PI 18:3_18:3

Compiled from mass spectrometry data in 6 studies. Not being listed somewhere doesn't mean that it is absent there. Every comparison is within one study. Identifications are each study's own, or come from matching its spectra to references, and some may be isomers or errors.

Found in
  cultured cells (Candida albicans) | 2 studies
  seed (Camellia weiningensis) | 1 study
  leaf (Oryza sativa) | 1 study
  seedling (Oryza sativa) | 1 study
  berry (Vitis vinifera) | 1 study

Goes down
  30 vs 15 days after flowering, ambient temperature — leaves of field-grown rice during grain filling — 1.9-fold (n=6)